Title: Metabolites in the liver of 8-day-old suckling piglets (Sus scrofa) given oral saline

Liver was taken from crossbred Duroc × Landrace × Yorkshire piglets that suckled their sow and were given oral saline three times a day from days 1 to 7 of age, as controls in a lactoferrin supplementation study. Samples were collected on day 8, freeze-dried and extracted with methanol/chloroform. Small polar metabolites and fatty acids were profiled by gas chromatography–mass spectrometry after methoximation and trimethylsilylation.

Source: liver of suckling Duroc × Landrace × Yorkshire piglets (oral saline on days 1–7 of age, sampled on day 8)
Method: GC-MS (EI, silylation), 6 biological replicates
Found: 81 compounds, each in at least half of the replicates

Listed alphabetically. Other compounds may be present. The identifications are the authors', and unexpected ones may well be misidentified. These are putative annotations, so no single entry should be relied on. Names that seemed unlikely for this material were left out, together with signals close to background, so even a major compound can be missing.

2-Hydroxybutyric acid
3-Hydroxy-3-methylglutaric acid
3-Hydroxybutyric acid
3-Methyl-2-oxobutanoic acid
3-Phosphoglyceric acid
5'-Methylthioadenosine
6-Phosphogluconic acid
Adenine
Adenosine
Alanine
alpha-Tocopherol
AMP
Ascorbic acid
Aspartic acid
Cholesterol
Citrulline
Creatine
Cysteine
Cystine
Cytidine
Ethanolamine
Fumaric acid
GABA
Glucose 6-phosphate
Glucuronic acid
Glutamic acid
Glutamine
Glyceric acid
Glycerol
Glycerol 1-phosphate
Glycine
Glycolic acid
Guanidoacetic acid
Guanine
Guanosine
Heptadecanoic acid
Histidine
Hydroxyproline
Hypoxanthine
IMP
Inosine
Isocitric acid
Isoleucine
Ketoleucine
Lactic acid
Lactose
Leucine
Linoleic acid
Lysine
Malic acid
MG 16:0
Monostearin
Myristic acid
Nicotinamide
Oleic acid
Ornithine
Orotic acid
Palmitic acid
Palmitoleic acid
Pantothenic acid
Phenylalanine
Phosphate
Phosphoserine
Proline
Pyroglutamic acid
Pyruvic acid
Ribose
Serine
Spermidine
Stearic acid
Succinic acid
Taurine
Threonine
Tryptophan
Tyrosine
Uracil
Urea
Uric acid
Uridine
Valine
Xanthine

The list covers the expected core of hepatic metabolism: amino acids, TCA cycle intermediates such as fumarate, malate, succinate and isocitrate, glycolytic and pentose phosphate intermediates, nucleotides and their purine breakdown products, and free fatty acids. Lactose was detected, which fits piglets feeding only on sow's milk. Urea, ornithine and citrulline are present, consistent with an active urea cycle.